# PS 38:6

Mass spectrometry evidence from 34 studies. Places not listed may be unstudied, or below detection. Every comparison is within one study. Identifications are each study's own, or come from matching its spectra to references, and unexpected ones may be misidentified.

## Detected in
* liver (Mus musculus)  4 studies
* liver (Eleutheronema tetradactylum)  2 studies
* CHO-K1 cells (Cricetulus griseus)  1 study
* larva (Danio rerio)  1 study
* brain (Eleutheronema tetradactylum)  1 study
* intestine (Eleutheronema tetradactylum)  1 study
* foreskin fibroblasts (Homo sapiens)  1 study
* Huh7 cells (Homo sapiens)  1 study
* HL-60 cells (Homo sapiens)  1 study
* skeletal muscle (Homo sapiens)  1 study
* iPSC-derived brain organoids (Homo sapiens)  1 study
* heart left ventricle (Homo sapiens)  1 study
* A549 cells (Homo sapiens)  1 study
* seminal plasma (Homo sapiens)  1 study
* HepG2 cells (Homo sapiens)  1 study
* OVCAR-8 cells (Homo sapiens)  1 study
* sperm (Mus musculus)  1 study
* gastrocnemius muscle (Mus musculus)  1 study
* 4T1 tumor (Mus musculus)  1 study
* C2C12 cells (Mus musculus)  1 study
* hepatocytes (Mus musculus)  1 study
* heart (Mus musculus)  1 study
* intestinal contents (Mus musculus)  1 study
* intestinal contents (Mus musculus with Escherichia coli)  1 study
* inner ear (Mus musculus)  1 study
* cerebral cortex (Mus musculus)  1 study
* ovary (Mytilus edulis)  1 study
* testis (Mytilus edulis)  1 study
* skeletal muscle satellite cells (Ovis aries)  1 study
* intestine (Seriola dumerili)  1 study

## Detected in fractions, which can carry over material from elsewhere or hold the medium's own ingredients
* liver, microsomes (Gadus morhua)  1 study
* BV-2 cells, culture medium (Mus musculus)  1 study
* hepatocytes, lipid droplets (Mus musculus)  1 study

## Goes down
* gonadotropin-treated idiopathic hypogonadotropic hypogonadism vs healthy — seminal plasma of men — 8.2-fold (n=13)

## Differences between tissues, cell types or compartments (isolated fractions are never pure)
* ovary vs testis — Mytilus edulis — 3.6-fold lower (n=43)